== Saponins and phytoecdysteroids in mature Chenopodium quinoa seeds across field-grown cultivars ==

Mature seeds of a large quinoa cultivar panel grown in one field season were ground whole. The polar phase of a methyl-tert-butyl-ether/methanol/water extraction was analysed by reverse-phase LC-MS in negative mode. Saponins were annotated from their in-source fragments. Quinoa saponins are bitter triterpenoid glycosides deposited in the seed coat, and cultivars range from low-saponin 'sweet' types to high-saponin 'bitter' types.

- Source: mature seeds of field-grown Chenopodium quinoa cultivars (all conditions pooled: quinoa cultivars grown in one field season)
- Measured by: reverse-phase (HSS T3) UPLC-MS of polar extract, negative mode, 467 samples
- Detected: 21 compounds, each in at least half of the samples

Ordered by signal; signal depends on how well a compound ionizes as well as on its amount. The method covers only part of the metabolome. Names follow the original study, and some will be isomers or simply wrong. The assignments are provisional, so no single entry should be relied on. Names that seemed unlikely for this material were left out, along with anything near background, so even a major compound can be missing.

1. Phytolaccagenic acid Pen-Hex-Hex-Hex
2. Phytolaccagenic acid Pen-Hex-Hex
3. 20-Hydroxyecdysone
4. Hederagenin Pen-Hex-Hex
5. Phytolaccagenic acid Pen-Hex
6. Oleanolic acid GlcA-Hex-Hex
7. Oleanolic acid hexosyl-glucuronide
8. Phytolaccagenic acid GlcA-Pen-Hex
9. Serjanic acid GlcA-Hex-Hex-Hex
10. Hederagenin GlcA-Hex
11. Phytolaccagenic acid Pen
12. Phytolaccagenic acid GlcA-Hex-Hex
13. Hederagenin GlcA-Pen-Hex
14. Makisterone
15. Polypodine  detected in 466 of 467
16. Serjanic acid GlcA-Hex
17. Serjanic acid GlcA-Hex-Hex
18. Hederagenin GlcA
19. Phytolaccagenic acid GlcA-Hex-Hex-Hex
20. Oleanolic acid GlcA
21. Serjanic acid GlcA

Glycosides of phytolaccagenic acid, the most intense group, lead the list, followed by glycosides of hederagenin, oleanolic acid and serjanic acid, the main aglycones known from quinoa saponins. Phytoecdysteroids are also prominent: 20-hydroxyecdysone, makisterone and polypodine.